# Amine- and phenol-containing metabolites in wild-type Escherichia coli cells

Wild-type Escherichia coli cells were quenched in ethanol–saline and extracted with methanol. Before reversed-phase LC-MS, metabolites were derivatized with dansyl chloride, a chemical isotope label that tags amine and phenol groups. The survey therefore covers mainly amino acids, small peptides, polyamines, nucleobases and related compounds. Samples were normalized to total metabolite content.

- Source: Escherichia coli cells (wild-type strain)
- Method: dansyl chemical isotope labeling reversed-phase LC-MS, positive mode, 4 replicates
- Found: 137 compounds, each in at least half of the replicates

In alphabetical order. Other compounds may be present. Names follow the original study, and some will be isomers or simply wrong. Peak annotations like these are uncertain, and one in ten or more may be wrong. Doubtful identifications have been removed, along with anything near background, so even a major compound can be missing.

- 4-Hydroxybenzoic acid
- 5'-Deoxyadenosine
- 5'-Methylthioadenosine
- 5-Aminolevulinic acid
- 7,8-Diaminononanoic acid
- Adenine
- Adenosine
- Ala-Ala
- Ala-Arg
- Ala-Asp or Gly-Glu
- Ala-Glu
- Ala-Gly
- Ala-Phe
- Ala-Thr or Thr-Ala
- Alanine
- AMP
- Arginine
- Argininosuccinic acid
- Asparagine
- Aspartic acid
- beta-Alanine
- CMP
- Cystathionine or Allocystathionine
- Cytidine
- Cytosine
- Deoxyguanosine
- dGDP
- Diaminopimelic acid
- Ethanolamine
- GABA
- gamma-Glu-Ala
- gamma-Glu-Glu
- gamma-Glu-Leu (tentative)
- gamma-Glu-Phe
- gamma-Glu-Thr
- gamma-Glu-Val
- Glutamic acid or 4-Hydroxyglutamate semialdehyde
- Glutamine
- Glutathione
- Glutathionylspermidine
- Gly-Ala
- Glycerophosphoethanolamine
- Glycine
- Guanosine
- Homoserine
- Hypoxanthine
- Isoleucine or Alloisoleucine
- Lysine or 3,5-Diaminohexanoic acid
- meso-2,6-Diaminopimelic acid
- Methionine
- Methionine sulfoxide
- N-Acetylputrescine
- N1-Acetylspermidine
- N6-Acetyllysine
- O-Acetylserine
- Orotic acid
- Phe-Ala
- Phe-Arg or Arg-Phe
- Phe-Asp
- Phe-Gln
- Phe-Glu
- Phe-Gly
- Phe-Lys
- Phe-Phe
- Phe-Pro
- Phe-Ser
- Phe-Thr
- Phe-Tyr
- Phe-Val
- Phenylalanine
- Phosphoethanolamine
- Pro-Ala
- Pro-His
- Pro-Ile
- Pro-Lys
- Pro-Met
- Pro-Phe
- Pro-Pro
- Pro-Trp
- Pro-Tyr
- Pro-Val
- Proline
- Pyridoxal 5'-phosphate
- Pyridoxamine 5'-phosphate
- S-Ribosylhomocysteine
- Ser-Gln
- Ser-Ile
- Ser-Leu
- Ser-Lys
- Ser-Phe
- Ser-Trp
- Ser-Tyr
- Serine
- Thr-Asn
- Thr-Gln
- Thr-Ile
- Thr-Phe
- Thr-Pro
- Thr-Tyr
- Threonine
- Thymine
- Trp-Arg
- Trp-Asp
- Trp-Glu
- Trp-Gly
- Trp-Phe
- Trp-Ser
- Trp-Thr
- Trp-Val
- Tryptophan
- Tyr-Ala
- Tyr-Arg
- Tyr-Asn
- Tyr-Asp
- Tyr-Glu
- Tyr-Gly
- Tyr-Phe
- Tyr-Pro
- Tyr-Ser
- Tyr-Thr
- Tyr-Val
- Uracil
- Uridine
- Val-Ala
- Val-Arg
- Val-Asn
- Val-Gln
- Val-Gly or N-Acetylornithine
- Val-Leu
- Val-Met
- Val-Phe
- Val-Ser
- Val-Trp
- Val-Tyr
- Val-Val
- Valine
- Xanthine

Short dipeptides make up much of the list, alongside many proteinogenic amino acids, nucleosides and nucleobases. Several compounds are typical of bacterial metabolism, including diaminopimelic acid from peptidoglycan synthesis, the biotin precursor 7,8-diaminononanoic acid, and glutathionylspermidine. Because dansyl labelling targets amine and phenol groups, compounds without these groups are under-represented.